## Targeted metabolite panel of kidney from untreated Sprague-Dawley rats

Whole kidneys were taken from untreated Sprague-Dawley rats that served as controls in a study of podophyllotoxin nephrotoxicity. Metabolites were extracted with cold methanol, acetonitrile and water and measured with a targeted multiple-reaction-monitoring panel of about a thousand small molecules. The kidney filters and reabsorbs small solutes and makes guanidinoacetate, the first intermediate of creatine synthesis.

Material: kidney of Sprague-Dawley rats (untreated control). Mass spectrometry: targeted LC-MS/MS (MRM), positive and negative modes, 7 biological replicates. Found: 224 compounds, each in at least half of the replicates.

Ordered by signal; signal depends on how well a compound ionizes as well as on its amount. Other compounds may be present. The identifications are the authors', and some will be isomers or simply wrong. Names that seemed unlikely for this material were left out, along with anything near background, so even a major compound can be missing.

Rank	Name
1	Leucine
2	Tyrosine
3	Guanidoacetic acid
4	Hypoxanthine
5	Methionine
6	Valine
7	5-Aminopentanoic acid
8	FA 18:2
9	Malic acid
10	Creatine
11	Glutamine
12	LPE 18:1
13	Phenylalanine
14	Lysine
15	LPE 18:2
16	Inosine
17	FA 18:1
18	FA 20:3
19	CAR 2:0
20	FA 20:4
21	Palmitic acid
22	NMN
23	Tryptophan
24	LPE 20:4
25	FA 22:6
26	CAR 5:0;OH
27	Proline
28	Taurine
29	Histidine
30	Succinic acid
31	Arginine
32	Pantothenic acid
33	N6-Acetyllysine
34	Carnitine
35	CAR 4:0
36	Dimethylglycine
37	1,5-Anhydroglucitol
38	5-Methyltetrahydrofolic acid
39	Pentadecanoic acid
40	Gly-Leu
41	Ornithine
42	Guanosine
43	ADMA
44	FA 22:4
45	Xanthosine
46	CAR 3:0
47	Dimethylarginine
48	Glycerol 3-phosphate
49	Xanthine
50	Threonine
51	gamma-Glu-Leu
52	Ergothioneine
53	Indoxyl sulfate
54	Leu-Pro
55	Gluconic acid
56	Betaine
57	Spermidine
58	SM 38:1;O2
59	Glycerophosphocholine
60	FA 18:3
61	Lactic acid
62	Citric acid
63	FA 16:1
64	Phosphoenolpyruvic acid
65	N6-Methyladenosine
66	CAR 18:0
67	Argininosuccinic acid
68	gamma-Glu-Tyr
69	CAR 14:0
70	7-Methylguanine
71	1-Methyladenosine
72	Heptadecanoic acid
73	4-Hydroxyphenyllactic acid
74	5'-Methylthioadenosine
75	Phosphocholine
76	Saccharopine
77	Leu-Leu
78	CAR 20:4
79	Fructose
80	1-Methylhistidine
81	3-Phosphoglyceric acid
82	LPE 22:6
83	3-Methyl-2-oxovaleric acid
84	Myristic acid
85	2-Aminoadipic acid
86	3-Ureidopropionic acid
87	Aspartic acid
88	Deoxycarnitine
89	Glucuronic acid
90	N-Acetylalanine
91	Citrulline
92	Pyruvic acid
93	CAR 18:1
94	Xanthurenic acid
95	AMP
96	Ala-Leu
97	Homocysteine
98	S-Adenosylhomocysteine
99	NAD+
100	Hydroxyproline
101	Threonic acid
102	Stearic acid
103	2-Oxoglutaric acid
104	EPA
105	3-Methylhistidine
106	CAR 16:0
107	Cystine
108	LPI 18:2
109	Sedoheptulose phosphate
110	N-Monomethylarginine
111	gamma-Glu-Gln
112	Isovalerylglycine
113	Thiamine
114	1-Methylnicotinamide
115	Bilirubin
116	gamma-Glu-Met
117	7-Methylguanosine
118	Homoarginine
119	2,3-Bisphosphoglyceric acid
120	Cytosine
121	Adenosine
122	Uridine
123	UDP-glucose
124	ADP
125	Hippuric acid
126	Ketoleucine
127	Hexose phosphate
128	Choline
129	CAR 12:0
130	Serine
131	Alanine
132	N2,N2-Dimethylguanosine
133	CAR 16:1
134	Pipecolic acid
135	Asparagine
136	Carnosine
137	Glyceric acid
138	Allantoin
139	cAMP
140	Lauric acid
141	SM 40:1;O2
142	CAR 10:0
143	N-Acetylneuraminic acid
144	Sarcosine
145	Homovanillic acid
146	Glucose 1-phosphate
147	4-Pyridoxic acid
148	Thiamine pyrophosphate
149	gamma-Glu-Ala
150	Hexose
151	GDP
152	myo-Inositol
153	Ribose 5-phosphate
154	NADP+
155	N-Acetylglucosamine
156	ATP
157	Phosphoethanolamine
158	Kynurenine
159	SM 40:0;O2
160	GMP
161	Anserine
162	4-Hydroxyphenylacetic acid
163	Urocanic acid
164	Dehydroascorbic acid
165	UMP
166	IMP
167	N1-Methyl-2-pyridone-5-carboxamide
168	Carbamoylaspartic acid
169	CAR 14:2
170	Dihydroorotic acid
171	Gly-Pro
172	UDP
173	Glucose
174	Deoxyinosine
175	Dihydroxyacetone phosphate
176	Pyrophosphate
177	Cystathionine
178	Isocitric acid
179	Glucose 6-phosphate
180	Deoxyguanosine
181	CAR 18:2
182	UDP-N-acetylglucosamine
183	Thymidine
184	13-HODE
185	Indolelactic acid
186	2-Hydroxyglutaric acid
187	Deoxycholic acid
188	Pyroglutamic acid
189	Serotonin
190	CAR 14:1
191	cis-Aconitic acid
192	SM 42:0;O2
193	3-Hydroxyanthranilic acid
194	gamma-Glu-Val
195	UDP-glucuronic acid
196	CDP-choline
197	gamma-Glu-Cys
198	Pyridoxal
199	dTMP
200	Butyric acid
201	Histamine
202	Phenylacetylglycine
203	Benzoic acid
204	Biopterin
205	Glycine
206	Ribose
207	Hypotaurine
208	GABA
209	Phosphoserine
210	4-Hydroxyphenylpyruvic acid
211	dCMP
212	SM 42:1;O2
213	CTP
214	Uric acid
215	LPC 16:0
216	Fructose 6-phosphate
217	LPC 18:1
218	N-Acetylaspartic acid
219	DG 18:1_20:4
220	CDP-ethanolamine
221	Guanine
222	Norepinephrine
223	Fructose 1,6-bisphosphate
224	Methylguanidine

Free amino acids such as leucine, tyrosine, methionine and valine lead the list, and guanidinoacetic acid ranks high alongside creatine, which fits the kidney's role in the first step of creatine synthesis. Each compound responds differently in this kind of assay, so rank reflects signal more than true amount.